Serum fatty acids and lysophospholipids in inactive carriers of hepatitis B virus versus healthy adults

Inactive carriers of hepatitis B virus are HBeAg-negative, have low viral DNA and persistently normal ALT, so there is minimal viral activity and liver inflammation. Serum from untreated inactive carriers was compared with serum from healthy adults. The comparison used a targeted negative-mode panel of free fatty acids and lysophospholipids.

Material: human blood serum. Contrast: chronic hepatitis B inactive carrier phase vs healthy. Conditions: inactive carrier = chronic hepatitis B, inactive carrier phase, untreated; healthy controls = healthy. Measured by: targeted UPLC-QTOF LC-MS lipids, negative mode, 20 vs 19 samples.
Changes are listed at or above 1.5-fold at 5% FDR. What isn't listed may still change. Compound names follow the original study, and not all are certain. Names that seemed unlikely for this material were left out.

Of 38 compounds compared, none was higher and 1 lower in “inactive carrier” than in “healthy controls”.

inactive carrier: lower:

| metabolite | fold change | same direction in |
| --- | --- | --- |
| LPC 14:0 | 1.7× | 16/20 |

Lysophosphatidylcholine 14:0 was lower in carriers.